**Antimony-induced quiescence and polar metabolites in Leishmania lainsoni promastigotes**

Exponentially growing promastigotes of an EGFP-tagged L. lainsoni clone were exposed for 48 h to potassium antimonyl tartrate, at roughly ten times the concentration that halves growth. They were compared with untreated exponential-phase cells. Potassium antimonyl tartrate is the trivalent form of antimony, the active species of antimonial drugs. At this dose it drives the surviving parasites into a non-dividing, quiescent state. Viable cells were enriched on a density gradient and equal cell numbers were extracted for HILIC LC-MS.

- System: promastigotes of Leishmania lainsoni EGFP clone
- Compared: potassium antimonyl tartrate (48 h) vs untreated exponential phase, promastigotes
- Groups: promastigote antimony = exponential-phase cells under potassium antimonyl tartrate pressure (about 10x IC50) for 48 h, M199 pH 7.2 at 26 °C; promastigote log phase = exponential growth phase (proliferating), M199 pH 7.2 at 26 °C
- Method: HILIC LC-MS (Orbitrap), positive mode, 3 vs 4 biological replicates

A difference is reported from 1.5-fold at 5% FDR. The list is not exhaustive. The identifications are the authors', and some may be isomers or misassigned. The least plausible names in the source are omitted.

Of 29 compounds tested, 1 was higher and 14 lower in “promastigote antimony” than in “promastigote log phase”.

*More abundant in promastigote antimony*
Guanine: 4.2×.

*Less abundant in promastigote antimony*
Creatinine: 12×; GABA: 6.8×; gamma-Glu-Cys: 5.3×; Leucine: 4.4×; Carnitine: 4.3×; Betaine: 4×; 5'-Methylthioadenosine: 2.8×; Methionine: 2.7×; Valine: 2.6×; Tyrosine: 2.5×; Xanthine: 2.5×; N-Acetylornithine: 2.5×; Glutamic acid: 2.2×; Proline: 2.1×.

Almost all changes are decreases, spanning amino acids (leucine, methionine, valine, tyrosine, glutamate, proline), GABA, betaine, carnitine and gamma-glutamylcysteine. Guanine rises about four-fold. A similar pattern appears in stationary-phase parasites, so much of this reflects quiescence in general and not a drug-specific effect; values are per equal number of cells, which carry less metabolite when quiescent.